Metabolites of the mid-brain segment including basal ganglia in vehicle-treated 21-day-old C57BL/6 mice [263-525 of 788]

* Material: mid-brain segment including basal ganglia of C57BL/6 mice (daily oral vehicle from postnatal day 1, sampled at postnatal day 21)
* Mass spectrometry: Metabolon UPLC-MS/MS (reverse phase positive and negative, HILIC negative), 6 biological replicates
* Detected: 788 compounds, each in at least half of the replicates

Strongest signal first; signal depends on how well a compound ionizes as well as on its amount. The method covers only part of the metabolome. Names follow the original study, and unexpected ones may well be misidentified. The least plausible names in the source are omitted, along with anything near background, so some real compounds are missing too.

* Tauromuricholic acid
* 2-Hydroxyglutaric acid
* Thiamine monophosphate
* FA 18:3
* Taurocholic acid
* FA 19:1
* 2-Hydroxypalmitic acid
* alpha-Tocopherol
* Cytosine
* Ribonic acid
* N-Acetylalanine
* 3-Methoxytyramine
* Methionine sulfoxide
* Cer 18:1;O2/16:0
* 12-HETE
* N-Acetylglucosamine or N-Acetylgalactosamine
* LPG 16:0 (tentative)
* Urocanic acid
* Cys-Gly
* N-Arachidonoyl taurine
* LPE P-18:0 (tentative)
* 1-Methylhistidine
* HexCer 18:0;O2/18:0 (tentative)
* Mannitol or Sorbitol
* Thiamine
* FA 22:3
* Glycerol
* FA 24:6
* S-Adenosylhomocysteine
* PE P-18:1/18:2 (tentative)
* LPI 16:1 (tentative)
* FA 22:3 (tentative)
* LPI 18:1
* Sphingadienine
* CAR 4:0
* PC P-16:0/18:1 (tentative)
* LPE 18:0 (tentative)
* LPC 16:1 (tentative)
* Dihydroxyacetone phosphate
* PE 18:0_20:3 (tentative)
* PC O-16:0/20:4 (tentative)
* CoA-glutathione (tentative)
* LPE P-16:0 (tentative)
* 2-Hydroxybehenic acid
* Pyridoxamine 5'-phosphate
* PC 18:2_18:2
* Glucose 6-phosphate
* Fructose
* PC 16:1_18:2 (tentative)
* PC 14:0_20:4 (tentative)
* Nonadecanoic acid
* PE 16:1_18:1 (tentative)
* PE 18:2_22:6 (tentative)
* Pyruvic acid
* 2-Oxoarginine (tentative)
* 2-Methylcitric acid or Homocitric acid
* CAR 5:0
* S-Lactoylglutathione
* PC 16:0_18:3 (tentative)
* CAR 16:1 (tentative)
* PC O-16:0/18:2 (tentative)
* Pyridoxamine
* Sphinganine
* PE 18:1_18:2 (tentative)
* Homostachydrine (tentative)
* Ribose
* Dopamine
* LPE P-18:1 (tentative)
* 2-Hydroxy-3-methylbutyric acid
* 3-Hydroxybutyric acid
* UDP-N-acetylglucosamine or UDP-N-acetylgalactosamine
* Heme
* SM 18:1;O2/23:0 (tentative)
* PC O-18:0/18:2 (tentative)
* IMP
* 2-Hydroxyadipic acid
* N-Palmitoyltaurine
* PC 17:0_20:4 (tentative)
* LPS 18:0 (tentative)
* FA 14:1
* Capric acid
* 2-O-Methylascorbic acid
* Imidazolelactic acid
* Sarcosine
* N-Acetyltaurine
* N-Acetylthreonine
* N-Acetylisoputreanine
* Glycerophosphoglycerol
* Allantoin
* Caprylic acid
* Nonanoic acid
* Oxalic acid
* Succinyladenosine
* 3-Hydroxystearic acid
* Cer 18:0;O2/18:0 (tentative)
* Imidazolepropionic acid
* Arabonic acid or Xylonic acid
* N-Acetyl-2-aminoadipic acid
* SM 37:1;O2 (tentative)
* 2,3-Dihydroxybutyric acid
* LPS 18:1
* CDP-ethanolamine
* Serotonin
* Linoleoyl ethanolamide
* N1-Acetylspermidine or N8-Acetylspermidine
* Methylsuccinic acid
* Glutaric acid
* Gulonic acid (tentative)
* N5-Acetylornithine
* CAR 5:0;DC
* SM 18:0;O2/22:0 (tentative)
* LPI 18:0 (tentative)
* PE 18:2_20:4 (tentative)
* DG 18:1_20:4 (tentative)
* CAR 18:1;OH
* LPC 20:1 (tentative)
* PC P-18:0/18:1
* 2-Aminoadipic acid
* PC 20:0_20:4 (tentative)
* LPC 18:1 (tentative)
* Glycerophosphoinositol (tentative)
* Orotic acid
* Prostaglandin F2alpha
* Hydroxytrimethyllysine (tentative)
* 2-Oxoglutaric acid
* Glucosamine 6-phosphate
* N-Lactoylleucine
* 5-Aminopentanoic acid
* DG 18:0_22:6 (tentative)
* N1-Methyl-4-pyridone-3-carboxamide
* 3-Hydroxyadipic acid
* SPB 20:1;O2 (tentative)
* DG 16:0_22:6 (tentative)
* Stearoyl ethanolamide
* N-Stearoyltaurine
* MG 22:6
* CAR 20:1 (tentative)
* LPC 20:4 (tentative)
* LPC 18:2
* MG 18:2
* Putrescine
* 1-Pyrroline-5-carboxylic acid
* 2-Hydroxybutyric acid or 2-Hydroxyisobutyric acid
* 3-Hydroxyhexadecanoic acid
* N-Oleoyl taurine
* Desmosterol
* PI 18:0_22:6 (tentative)
* CAR 16:0;OH
* Pantetheine 4'-phosphate
* Galactosylhydroxylysine
* 12-HHTrE
* Pseudouridine
* CAR 18:2 (tentative)
* S-Methylcysteine
* 3-Phosphoglyceric acid
* N-Acetylglucosaminylasparagine
* 2-Hydroxynervonic acid (tentative)
* PE 16:0_16:0 (tentative)
* 1,5-Anhydroglucitol
* Trimethylamine N-oxide
* N-Lactoyl-phenylalanine
* DG 16:0_20:4 (tentative)
* Homoserine
* Gly-Leu
* gamma-Glu-Ser
* N-Formylmethionine
* Gluconic acid
* 3-Hydroxyisobutyric acid
* Homocitrulline
* MG 20:3
* PC P-16:0/22:6 (tentative)
* Orotidine
* SM 38:0;O2 (tentative)
* Benzoic acid
* HexCer 18:1;O2/16:0
* CAR 22:6 (tentative)
* CDP-choline
* SM 18:2;O2/16:0 or SM 18:1;O2/16:1 (tentative)
* LPG 18:0
* N-Palmitoyl serine
* gamma-Glu-Leu
* Asp-Asp
* Gly-Pro
* SM 18:1;O2/14:0 or SM 16:1;O2/16:0 (tentative)
* CAR 20:0 (tentative)
* SM 41:2;O2 (tentative)
* Carboxyethyl-GABA
* Sedoheptulose
* Saccharopine
* Ethylmalonic acid
* N-Acetylasparagine
* Thymidine
* Betaine aldehyde
* 5-Hydroxyindoleacetic acid
* SM 35:1;O2
* SM 18:0;O2/16:0 (tentative)
* PE P-16:0/18:2 (tentative)
* 1-Methylnicotinamide
* Kynurenine
* UDP-glucose
* Phosphoenolpyruvic acid
* 5-HETE
* PC 15:0_22:6 (tentative)
* Leu-Gly
* Mannose 6-phosphate
* Mannose
* 3-Ureidopropionic acid
* 2-Hydroxyoleic acid
* Deoxyuridine
* PS 16:0_20:4
* Maleic acid
* CAR 17:0 (tentative)
* LPC 14:0
* Guanine
* Pantetheine
* CAR 12:0
* Queuine
* N-Lactoylvaline
* PE 16:0_16:1 (tentative)
* PG 16:0_16:0
* CAR 3:0;DC
* LPC 22:4 (tentative)
* N6-Carboxymethyllysine
* Dephospho-CoA
* 3-Methylcytidine
* gamma-Glu-His
* LPS 18:1 (tentative)
* CAR 8:0
* LPC 24:0
* gamma-Glu-Met
* MG 16:1 (tentative)
* N-Methylproline
* Leu-Gln (tentative)
* Fructoselysine
* Anserine
* LPC 20:2 (tentative)
* PI 16:0_22:6 (tentative)
* LPC 20:3 (tentative)
* CMP-N-acetylneuraminic acid
* Galactosylglycerol
* LPC 18:2 (tentative)
* CAR 22:4 (tentative)
* UDP-galactose
* HexCer 18:1;O2/23:1 or HexCer 17:1;O2/24:1 (tentative)
* FA 16:2
* UDP-glucuronic acid
* 2-Oxoglutaramic acid (tentative)
* Docosahexaenoyl ethanolamide
* Glycerophosphoserine (tentative)
* Inositol 1-phosphate
* 15-oxoETE
* Guanidinoethyl sulfonate
* Deoxycytidine
* GDP
* N-Acetyl-beta-alanine
* 3-Hydroxyisovaleric acid
* PC 15:0_18:2 (tentative)
* MG 14:0
* gamma-Glu-Phe
* gamma-Glu-Thr
* Succinylcarnitine
* Xanthosine
* FAD